Ribonic acid

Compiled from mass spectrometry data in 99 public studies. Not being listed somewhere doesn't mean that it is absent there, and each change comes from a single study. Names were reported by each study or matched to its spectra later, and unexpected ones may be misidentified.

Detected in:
- blood plasma (Homo sapiens); 17 studies
- blood serum (Mus musculus); 7 studies
- feces (Homo sapiens); 6 studies
- urine (Homo sapiens); 5 studies
- blood serum (Homo sapiens); 5 studies
- liver (Mus musculus); 4 studies
- feces (Mus musculus); 3 studies
- cecal contents (Mus musculus); 3 studies
- breast milk (Homo sapiens); 2 studies
- gastrocnemius muscle (Mus musculus); 2 studies
- quadriceps muscle (Mus musculus); 2 studies
- brain (Mus musculus); 2 studies
- grain (Oryza sativa); 2 studies
- cultured cells (Alexandrium sp.); 1 study
- leaf (Amaranthus caudatus); 1 study
- seed (Amaranthus caudatus); 1 study
- leaf (Amaranthus cruentus); 1 study
- seed (Amaranthus cruentus); 1 study
- leaf (Amaranthus hypochondriacus); 1 study
- seed (Amaranthus hypochondriacus); 1 study
- cultured cells (Amphidinium sp.); 1 study
- seed (Arabidopsis thaliana); 1 study
- root (Arabidopsis thaliana); 1 study
- taproot (Beta vulgaris); 1 study
- shoot (Brassica napus); 1 study
- cultured cells (Chaetoceros sp.); 1 study
- pistil (Clematis); 1 study
- leaf (Cucumis sativus); 1 study
- cultured cells (Ditylum sp.); 1 study
- whole body (Drosophila melanogaster); 1 study
- head (Drosophila melanogaster); 1 study
- cultured cells (Dunaliella sp.); 1 study
- cultured cells (Emiliania huxleyi); 1 study
- blood plasma (Equus caballus); 1 study
- cultured cells (Escherichia coli); 1 study
- feces (Felis catus); 1 study
- HEK293 cells (Homo sapiens); 1 study
- colostrum (Homo sapiens); 1 study
- bronchial epithelial lining fluid (Homo sapiens); 1 study
- sputum (Homo sapiens); 1 study
- Ramos cells (Homo sapiens); 1 study
- PC-3M cells (Homo sapiens); 1 study
- skin (Homo sapiens); 1 study
- patient-derived xenograft tumor (Homo sapiens with Mus musculus); 1 study
- breast tumor (Homo sapiens); 1 study
- meconium (Homo sapiens); 1 study
- HepaRG cells (Homo sapiens); 1 study
- hepatocytes (Homo sapiens); 1 study
- MCF-7 cells (Homo sapiens); 1 study
- MDA-MB-231 cells (Homo sapiens); 1 study
- glioblastoma xenograft (Homo sapiens with Mus musculus); 1 study
- pancreas (Homo sapiens); 1 study
- Panc 10.05 cells (Homo sapiens); 1 study
- leaf (Hordeum vulgare); 1 study
- ISE6 cells (Ixodes scapularis); 1 study
- ISE6 cells (Ixodes scapularis with Anaplasma phagocytophilum); 1 study
- ISE6 cells (Ixodes scapularis with Borrelia burgdorferi); 1 study
- ISE6 cells (Ixodes scapularis with Rickettsia buchneri); 1 study
- seed (Medicago truncatula); 1 study
- MSIE cells (Mus musculus); 1 study
- lung (Mus musculus); 1 study
- blood plasma (Mus musculus); 1 study
- lens (Mus musculus); 1 study
- lens fiber cells (Mus musculus); 1 study
- epididymal white adipose tissue (Mus musculus); 1 study
- skeletal muscle (Mus musculus); 1 study
- visceral white adipose tissue (Mus musculus); 1 study
- embryonic stem cells (Mus musculus); 1 study
- prostate (Mus musculus); 1 study
- placenta (Mus musculus); 1 study
- fetal serum (Mus musculus); 1 study
- cerebral cortex (Mus musculus); 1 study
- embryonic fibroblasts (Mus musculus); 1 study
- striatum (Mus musculus); 1 study
- heart (Mus musculus); 1 study
- leaf (Nicotiana tabacum); 1 study
- hepatopancreas (Penaeus vannamei); 1 study
- cultured cells (Phaeodactylum tricornutum); 1 study
- leaf (Pisum sativum); 1 study
- cultured cells (Prymnesium sp.); 1 study
- cecal content (Rattus norvegicus); 1 study
- blood serum (Rattus norvegicus); 1 study
- urine (Rattus norvegicus); 1 study
- kidney (Rattus norvegicus); 1 study
- cultured cells (Saccharomyces cerevisiae); 1 study
- blood serum (Sus scrofa); 1 study
- heart (Sus scrofa); 1 study
- cultured cells (Thalassiosira sp.); 1 study
- leaf (Vitis vinifera); 1 study
- supragingival dental plaque (microbial community with Homo sapiens); 1 study

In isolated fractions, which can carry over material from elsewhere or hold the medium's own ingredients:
- cultured cells, culture medium (Enterococcus faecalis); 1 study
- cultured cells, culture medium (Klebsiella aerogenes); 1 study
- cultured cells, culture medium (Morganella morganii); 1 study
- MSIE cells, culture medium (Mus musculus); 1 study
- cultured cells, culture medium (Proteus mirabilis); 1 study
- cultured cells, culture medium (Providencia stuartii); 1 study
- cultured cells, culture medium (Staphylococcus aureus); 1 study

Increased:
- DSS-induced colitis vs normal control, in cecal contents of female C57BL/6N mice: 5.2× (n=6)
- inflammatory bowel disease vs healthy controls, in human feces: 6.1× (n=43)
- antibiotic treatment vs untreated, in feces of female C57BL/6J mice: 28× (n=8)
- redeye mutant vs iso31 control, in heads of mixed-sex adult Drosophila melanogaster on the iso31 background: 1.8× (n=5)
- ErbB2 knock-in plus ERRα knockout vs wild type, in hearts of 15-week-old male FVB mice: 1.5× (n=8)
- cultivar Hopi Red Dye vs Golden Giant, in leaves of 2-month-old greenhouse-grown Amaranthus cruentus plants: 9.9× (n=3)
- smoking cessation after 3 months vs continued cigarette smoke, 6 months, in lung of female ApoE-/- mice: 1.8× (n=9)
- KMT9α siRNA knockdown vs control siRNA (72 h), in human PC-3M prostate cancer cells: 1.9× (n=6)
- 120 d storage at 5 °C vs at harvest, in taproots of greenhouse-grown sugarbeet (Beta vulgaris) plants: 5.7× (n=6)
- 120 d storage at 12 °C vs at harvest, in taproots of greenhouse-grown sugarbeet (Beta vulgaris) plants: 17× (n=6)
- storage at 12 °C vs 5 °C, both for 120 d, in taproots of greenhouse-grown sugarbeet (Beta vulgaris) plants: 2.5× (n=6)

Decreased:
- Lactobacillus xujianguonis HT111-2 vs no treatment, both with DSS colitis, in cecal contents of female C57BL/6N mice: 2.8× (n=6)
- hd4 mutant vs wild type, in dehusked grain of Hassawi red rice (Oryza sativa): 2.2× (n=3)
- multiplex Hd2/Hd4/Hd5/GS3/GN1a/Sd1 mutant vs wild type, in dehusked grain of Hassawi red rice (Oryza sativa): 3.2× (n=3)
- esca scorched leaves vs healthy vines, in leaves of field-grown Vitis vinifera 'Malvasia Fina' vines: 1.8× (n=6)
- esca scorched vs chlorotic leaves, in leaves of field-grown Vitis vinifera 'Malvasia Fina' vines: 1.8× (n=6)
- cigarette smoke vs filtered air, 6 months, in lung of female ApoE-/- mice: 1.7× (n=9)
- cultivar Hopi Red Dye vs Golden Giant, in mature grains of Amaranthus cruentus: 2.1× (n=3)
- high sugar diet (7 days) vs control diet, both fasted, in bodies (thorax and abdomen) of adult male Drosophila melanogaster (w1118CS): 1.8× (n=5)
- high sugar diet (7 days) vs control diet, both refed with glucose, in bodies (thorax and abdomen) of adult male Drosophila melanogaster (w1118CS): 4× (n=5)